**Serum metabolites of Sprague-Dawley rats in a lumbar facet joint osteoarthritis study (HILIC, positive ion mode)**

Blood serum was collected from male Sprague-Dawley rats in a model of lumbar facet joint osteoarthritis, which is induced by injecting urokinase into the lumbar facet joints. The animals included controls and rats given four weeks of daily acupoint pressing, a Traditional Chinese Medicine manual therapy. Samples from these groups are pooled to describe serum composition, measured by untargeted hydrophilic-interaction LC-MS/MS in positive ion mode.

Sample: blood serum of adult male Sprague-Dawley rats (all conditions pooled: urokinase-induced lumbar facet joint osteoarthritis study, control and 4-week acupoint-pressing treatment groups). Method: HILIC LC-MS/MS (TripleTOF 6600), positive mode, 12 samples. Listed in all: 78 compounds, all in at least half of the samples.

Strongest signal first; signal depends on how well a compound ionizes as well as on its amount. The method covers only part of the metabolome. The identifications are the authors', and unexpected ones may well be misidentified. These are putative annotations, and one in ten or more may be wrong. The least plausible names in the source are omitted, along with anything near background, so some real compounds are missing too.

  LPC 18:0
  PC 16:0_18:2
  LPC 16:0
  PC 18:1_18:1
  LPC 18:2
  SM 34:1;O2
  SM 18:1;O2/24:1
  LPC 18:1
  PC 18:0_22:6
  Carnitine
  PC 16:0_16:0
  Betaine
  CAR 2:0
  SM 18:1;O2/22:0
  SM 18:1;O2/18:0
  Creatine
  LPC 15:0
  LPC 17:0
  PE 16:0_18:1
  Sphinganine
  PC O-18:1_20:4
  PC O-16:0/18:1
  PE 18:1_18:1
  LPC 14:0
  SM 18:1;O2/18:1
  Choline
  Nicotinamide
  Glycerophosphocholine
  Cholesterol
  Cer 18:1;O2/16:0
  LPC 20:0
  CAR 4:0
  Creatinine
  Pro-Leu
  LPC O-18:1
  LPC O-16:0
  CAR 16:0
  Phenylalanine
  Isovalerylcarnitine
  CAR 18:1
  Arginine
  Pyridoxine
  3-Methylhistidine
  Trigonelline
  CAR 3:0
  Cytidine
  CAR 18:2
  CAR 18:0
  Stachydrine
  5'-Methylthioadenosine
  CAR 4:0;OH
  Urea
  MG 16:0
  Biliverdin
  Pipecolic acid
  MG 18:2
  Deoxycarnitine
  Gly-Leu
  CAR 6:0
  Pro-Phe
  Val-Val
  4-Guanidinobutanoic acid
  Ala-Ile
  CAR 12:0
  CAR 8:0
  Glycocholic acid
  Ala-Val
  Pro-Val
  Pro-Ala
  Pyroglutamic acid
  N-Acetylarginine
  Histidine
  1-Methyladenosine
  Phe-Gln
  Phenylacetylglutamine
  Phe-Gly
  Urobilin
  1-Methyl-4-imidazoleacetic acid

Choline-containing lipids dominate the top of the list: lysophosphatidylcholines, phosphatidylcholines and sphingomyelins all ionize readily in positive mode. Free carnitine, acetylcarnitine and a series of short- to long-chain acylcarnitines appear, reflecting fatty acid transport into mitochondria. Many short dipeptides are also detected.